Title: NADPH

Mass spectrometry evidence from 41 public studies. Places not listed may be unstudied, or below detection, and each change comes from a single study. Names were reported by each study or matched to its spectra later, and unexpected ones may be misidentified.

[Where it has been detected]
• cultured cells (Escherichia coli): 3 studies
• HepG2 cells (Homo sapiens): 2 studies
• bone marrow-derived macrophages (Mus musculus): 2 studies
• cultured cells (Schizosaccharomyces pombe): 2 studies
• liver (Bos grunniens): 1 study
• L4/young adult (Caenorhabditis elegans): 1 study
• cultured cells (Candida albicans): 1 study
• cultured cells (Comamonas testosteroni): 1 study
• hemolymph (Drosophila melanogaster): 1 study
• trophozoites (Giardia duodenalis): 1 study
• HCT116 cells (Homo sapiens): 1 study
• H1792 cells (Homo sapiens): 1 study
• HK-2 cells (Homo sapiens): 1 study
• U2OS cells (Homo sapiens): 1 study
• pluripotent stem cells (Homo sapiens): 1 study
• definitive endoderm (Homo sapiens): 1 study
• SH-SY5Y cells (Homo sapiens): 1 study
• ciPTEC cells (Homo sapiens): 1 study
• embryonic stem cells (Homo sapiens): 1 study
• THP-1 cells (Homo sapiens): 1 study
• MIA PaCa-2 cells (Homo sapiens): 1 study
• SCC13 cells (Homo sapiens): 1 study
• ciPTEC-14.4 cells (Homo sapiens): 1 study
• small cell lung cancer cells (Homo sapiens): 1 study
• Lu-139 xenograft tumor (Homo sapiens with Mus musculus): 1 study
• xenograft tumor (Homo sapiens with Mus musculus): 1 study
• ascending aorta (Homo sapiens): 1 study
• OVCAR-8 cells (Homo sapiens): 1 study
• 786-O cells (Homo sapiens): 1 study
• blood plasma (Homo sapiens): 1 study
• red blood cells (Homo sapiens): 1 study
• blood (Homo sapiens): 1 study
• cultured cells (Klebsiella pneumoniae): 1 study
• cultured cells (Komagataella phaffii): 1 study
• bone marrow-derived dendritic cells (Mus musculus): 1 study
• C2C12 cells (Mus musculus): 1 study
• heart left ventricle (Mus musculus): 1 study
• proximal tubular epithelial cells (Mus musculus): 1 study
• J2 macrophages (Mus musculus): 1 study
• J2 macrophages (Mus musculus with Cowpox virus): 1 study
• liver (Mus musculus): 1 study
• cerebral cortex (Mus musculus): 1 study
• NRK-49F cells (Rattus norvegicus): 1 study
• leaf (Solanum habrochaites): 1 study
• glandular trichome (Solanum habrochaites): 1 study
• leaf (Solanum lycopersicum): 1 study
• glandular trichome (Solanum lycopersicum): 1 study
• cultured cells (Staphylococcus aureus): 1 study

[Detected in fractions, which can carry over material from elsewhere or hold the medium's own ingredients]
• SNU-368 cells, cytosol (Homo sapiens): 1 study

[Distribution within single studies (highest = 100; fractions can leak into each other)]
• Homo sapiens: red blood cells 100, blood 50, blood plasma 1

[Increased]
• pooled human serum vs RPMI medium (2 h) — cells of the clinical Escherichia coli isolate B36 — 2.1x (n=6)
• pooled human serum vs RPMI medium (2 h) — cells of the clinical Escherichia coli isolate MS14386 — 2.2x (n=6)
• fumarate vs glucose as carbon source — Escherichia coli K-12 cells grown in shake flasks — 2.1x (n=3)
• TFAM knockdown vs control — cytosolic fraction of human SNU-368 hepatocellular carcinoma cells — 2x (n=6)
• TFAM knockdown vs control — mitochondria isolated from human SNU-368 hepatocellular carcinoma cells — 2.1x (n=6)

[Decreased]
• pooled human serum (2 h) vs RPMI 1640 medium, strain KPC2 — cells of Klebsiella pneumoniae clinical isolate KPC2 — 2.7x (n=6)
• strain KPC2 vs strain AJ218, both in RPMI 1640 medium — cells of Klebsiella pneumoniae clinical isolate KPC2 vs cells of Klebsiella pneumoniae clinical isolate AJ218 — 3.4x (n=6)
• stationary phase (1 d) vs exponential phase, on glucose — Escherichia coli K-12 cells grown in shake flasks — 6.4x (n=3)
• stationary phase (3 d) vs exponential phase, on glucose — Escherichia coli K-12 cells grown in shake flasks — 5.1x (n=3)
• definitive endoderm vs pluripotent stem cells, wild type — definitive endoderm cells differentiated from human pluripotent stem cells vs human pluripotent stem cells — 1.9x (n=8)
• niacin-free diet vs normal diet, both with GNE-617 — subcutaneous xenograft tumors of human Lu-139 small cell lung cancer cells in NOG mice — 3.5x (n=4)
• GNE-617 vs untreated, both on niacin-free diet — subcutaneous xenograft tumors of human Lu-139 small cell lung cancer cells in NOG mice — 5.2x (n=4)
• NAMPT inhibitor FK866 (48 h) vs untreated — human small cell lung cancer cell lines (87-5, NCI-H209, Lu-139, MS-1) — 5.4x (n=4)
• GNE-617 (collected day 4) vs no inhibitor, both on niacin-free diet — Lu-139 small cell lung carcinoma xenograft tumours grown subcutaneously in NOG mice — 2.1x (n=5)
• GNE-617 (collected day 5) vs no inhibitor, both on niacin-free diet — Lu-139 small cell lung carcinoma xenograft tumours grown subcutaneously in NOG mice — 4.2x (n=5)
• GNE-617 (collected day 7) vs no inhibitor, both on niacin-free diet — Lu-139 small cell lung carcinoma xenograft tumours grown subcutaneously in NOG mice — 6.9x (n=5)

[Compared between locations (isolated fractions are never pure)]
• red blood cells vs plasma — Homo sapiens — 6.6x higher (n=3)
• red blood cell fraction vs plasma — Homo sapiens — 190x higher (n=4)